# Pyrrolizidine alkaloids washed from leaf surfaces of Jacobaea vulgaris × Jacobaea aquatica F2 hybrids

Intact leaves from F2 hybrids of a cross between tansy ragwort (Jacobaea vulgaris) and marsh ragwort (Jacobaea aquatica) were briefly dipped in a dilute formic acid solution to rinse compounds off the leaf surface. The rinse was analysed with a targeted LC-MS/MS method for pyrrolizidine alkaloids, the main defence chemicals of these plants, which occur both as free tertiary bases and as N-oxides. These alkaloids deter generalist herbivores but attract specialists such as the cinnabar moth, which may sense them on the leaf surface. The hybrids were chosen to span a wide range of alkaloid amounts and types.

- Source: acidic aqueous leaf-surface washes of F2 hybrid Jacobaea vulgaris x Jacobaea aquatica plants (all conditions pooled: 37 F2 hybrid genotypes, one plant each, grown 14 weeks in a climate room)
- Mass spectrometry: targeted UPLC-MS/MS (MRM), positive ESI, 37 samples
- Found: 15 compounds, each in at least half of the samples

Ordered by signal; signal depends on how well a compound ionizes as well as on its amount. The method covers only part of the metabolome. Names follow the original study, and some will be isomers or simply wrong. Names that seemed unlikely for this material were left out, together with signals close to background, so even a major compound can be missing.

| rank | compound | seen in |
| --- | --- | --- |
| 1 | Jacobine N-oxide | 37/37 |
| 2 | Erucifoline N-oxide | 37/37 |
| 3 | Jacobine | 37/37 |
| 4 | Seneciphylline N-oxide | 37/37 |
| 5 | Otosenine | 35/37 |
| 6 | Acetylseneciphylline N-oxide | 31/37 |
| 7 | Integerrimine N-oxide | 35/37 |
| 8 | Jacoline N-oxide | 33/37 |
| 9 | Acetylerucifoline N-oxide | 30/37 |
| 10 | Jacozine N-oxide | 19/37 |
| 11 | Jacozine | 27/37 |
| 12 | Jacoline | 25/37 |
| 13 | Erucifoline | 30/37 |
| 14 | Seneciphylline | 21/37 |
| 15 | Spartioidine N-oxide | 21/37 |

Jacobine-type alkaloids lead the surface wash: jacobine N-oxide is first, followed by erucifoline N-oxide, free jacobine and seneciphylline N-oxide. Free bases such as jacobine and otosenine rank high here.